Carotenoid, chlorophyll b and gamma-tocopherol levels across Merlot grape berry development under well-watered and water-deficit conditions

Field-grown Merlot vines were either kept well watered or held under a moderate water deficit from about 25 days after flowering. Whole berries were sampled at seven stages, from early green berry (E-L 31) through the onset of ripening (veraison, E-L 35) to harvest (E-L 38). Plastid pigments and tocopherols were measured by C30 liquid chromatography with photodiode-array detection. Samples from two seasons were grouped by developmental stage, so the days after flowering differ somewhat between years.

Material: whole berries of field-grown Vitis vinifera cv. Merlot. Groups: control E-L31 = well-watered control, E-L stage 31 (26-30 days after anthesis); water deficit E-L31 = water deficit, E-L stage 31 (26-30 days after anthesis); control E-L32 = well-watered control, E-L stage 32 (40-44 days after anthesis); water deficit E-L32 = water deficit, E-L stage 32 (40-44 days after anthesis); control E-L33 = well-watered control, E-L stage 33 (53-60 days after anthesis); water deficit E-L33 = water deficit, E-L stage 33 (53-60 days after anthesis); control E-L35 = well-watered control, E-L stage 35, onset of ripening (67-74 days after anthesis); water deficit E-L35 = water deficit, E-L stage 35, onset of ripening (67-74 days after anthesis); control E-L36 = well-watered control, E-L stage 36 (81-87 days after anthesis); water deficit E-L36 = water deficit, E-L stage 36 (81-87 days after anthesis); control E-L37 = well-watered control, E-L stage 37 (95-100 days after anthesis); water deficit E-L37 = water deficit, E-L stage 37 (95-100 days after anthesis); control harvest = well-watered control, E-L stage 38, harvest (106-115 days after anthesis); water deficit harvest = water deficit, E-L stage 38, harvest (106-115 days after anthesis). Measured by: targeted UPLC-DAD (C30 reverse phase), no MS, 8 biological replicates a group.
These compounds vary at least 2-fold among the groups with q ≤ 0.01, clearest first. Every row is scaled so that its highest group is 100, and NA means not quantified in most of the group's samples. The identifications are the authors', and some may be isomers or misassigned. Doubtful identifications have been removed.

name	control E-L31	water deficit E-L31	control E-L32	water deficit E-L32	control E-L33	water deficit E-L33	control E-L35	water deficit E-L35	control E-L36	water deficit E-L36	control E-L37	water deficit E-L37	control harvest	water deficit harvest
Zeaxanthin	31	43	66	60	75	100	39	45	35	49	17	28	13	17
Violaxanthin	62	56	84	97	97	100	38	31	22	18	19	15	22	18
Neoxanthin	72	67	93	90	98	100	44	41	31	30	28	26	28	22
Antheraxanthin	43	44	70	71	90	100	47	49	32	32	26	26	25	26
Lutein 5,6-epoxide	64	62	89	90	98	100	42	41	34	34	30	30	30	27
gamma-Tocopherol	52	52	30	32	33	36	43	47	64	70	70	86	84	100
9-cis-beta-Carotene	52	48	93	96	94	100	62	58	42	47	36	35	32	31
beta-Carotene	53	50	89	81	95	100	59	55	43	44	35	36	34	33
Lutein	64	61	96	85	98	100	60	63	47	50	39	41	40	40
Chlorophyll b	48	45	54	85	96	100	67	70	51	53	39	40	38	32

Chlorophyll b and every carotenoid reach their highest levels just before veraison (E-L 33) and then fall during ripening, to roughly 15–40% of the peak by harvest. Gamma-tocopherol follows the opposite course: it is lowest before veraison and highest at harvest. Concentrations are expressed per unit berry mass, and berries enlarge greatly after veraison, so part of the decline may reflect dilution rather than net loss.